== Metabolites detected in mouse skeletal muscle by negative-mode reverse-phase LC-MS ==

Skeletal muscle was taken from mice fed chow or a high-fat diet, with or without induced osteoarthritis and with or without semaglutide, then extracted with cold methanol and profiled by untargeted LC-MS. Semaglutide is a GLP-1 receptor agonist used to lower blood glucose and body weight. The list gives the compounds named across all of these conditions together.

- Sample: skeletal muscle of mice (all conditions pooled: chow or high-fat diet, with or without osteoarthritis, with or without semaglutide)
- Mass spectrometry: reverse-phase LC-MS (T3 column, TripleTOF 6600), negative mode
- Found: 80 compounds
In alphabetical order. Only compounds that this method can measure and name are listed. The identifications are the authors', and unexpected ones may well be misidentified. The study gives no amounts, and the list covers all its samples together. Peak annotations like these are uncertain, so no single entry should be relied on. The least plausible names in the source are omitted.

- 3-Hydroxybutyric acid
- ADP
- Adrenic acid
- Ala-Phe
- AMP
- Aspartic acid
- Capric acid
- Caproic acid
- Citric acid
- Docosahexaenoic acid
- Docosapentaenoic acid
- EPA
- FA 18:2
- FA 20:3
- FA 20:4
- Glucose 6-phosphate
- Glutamic acid
- Glutamine
- Glutathione
- GMP
- Histidine
- Ile-Ile
- Ile-Pro
- Ile-Val
- IMP
- Indoxyl sulfate
- Inosine
- Leucine
- LPC 15:0
- LPC 17:0
- LPC 18:0
- LPC 20:5
- LPE 16:0
- LPE 16:1
- LPE 17:0
- LPE 18:0
- LPE 18:1
- LPE 18:2
- LPE 20:3
- LPE 20:4
- LPE 22:4
- LPE 22:5
- LPE 22:6
- LPG 16:0
- LPG 18:0
- LPG 18:1
- LPG 18:2
- LPI 16:0
- LPI 18:0
- LPI 18:1
- LPI 18:2
- LPI 20:4
- LPI 22:6
- Malic acid
- Myristic acid
- Oleic acid
- Pantothenic acid
- PC 16:0_22:6
- PE 16:0_18:2
- PE 16:0_20:4
- PE 18:0_22:6
- PG 16:0_18:1
- Phenylalanine
- Phosphate
- PI 16:0_18:1
- PI 16:0_20:4
- PI 18:0_20:4
- PI 18:0_22:6
- PI 18:1_20:4
- PS 18:0_22:6
- Pyridoxal 5'-phosphate
- S-Adenosylhomocysteine
- Taurine
- Tryptophan
- Tyrosine
- UDP-glucose
- UMP
- Uric acid
- Uridine
- Xanthine

The list mixes energy-related nucleotides such as AMP, ADP and IMP, the citric acid cycle intermediates citrate and malate, and many lysophospholipids from several head-group classes. Polyunsaturated fatty acids like arachidonic (FA 20:4), eicosapentaenoic and docosahexaenoic acids also appear. Identifications come from accurate mass and fragment matching, so isomers may not be distinguished.